## Polar metabolites in whole sin-3 mutant versus wild-type Caenorhabditis elegans young adults

SIN-3 is a transcriptional coregulator that scaffolds histone deacetylase complexes, and in humans SIN3 haploinsufficiency causes intellectual disability and autism syndromes. Worms carrying the sin-3(tm1276) deletion allele and wild-type N2 animals were grown on E. coli OP50 to the young adult stage. Whole-animal extracts were profiled by hydrophilic interaction LC-MS in positive mode for amino acids, methionine-cycle intermediates, polyamines and related metabolites. Signals were normalized to each sample's protein content.

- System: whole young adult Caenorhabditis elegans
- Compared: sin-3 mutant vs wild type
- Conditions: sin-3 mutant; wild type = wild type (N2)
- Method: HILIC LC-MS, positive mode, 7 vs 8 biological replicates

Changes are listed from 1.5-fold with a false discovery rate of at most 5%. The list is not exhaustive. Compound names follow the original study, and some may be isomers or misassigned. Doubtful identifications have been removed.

Of 50 compounds compared, 4 were higher and 2 lower in “sin-3 mutant” than in “wild type”.

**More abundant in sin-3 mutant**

| molecule | fold |
| --- | --- |
| N-Acetylspermine | 4.4x |
| Spermidine | 3.7x |
| Citrulline | 2.5x |
| Serine | 1.5x |

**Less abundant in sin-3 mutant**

| name | fold |
| --- | --- |
| S-Adenosylmethioninamine | 3.5x |
| Aspartic acid | 1.5x |

The polyamine spermidine and N-acetylspermine, an acetylated catabolite of spermine, are higher in the mutants. S-adenosylmethioninamine, the decarboxylated S-adenosylmethionine that donates aminopropyl groups for spermidine and spermine synthesis, is lower. This pattern fits greater flux from the methionine cycle into polyamines. sin-3 mutants also have germline defects, so differences in tissue composition may contribute to whole-animal changes.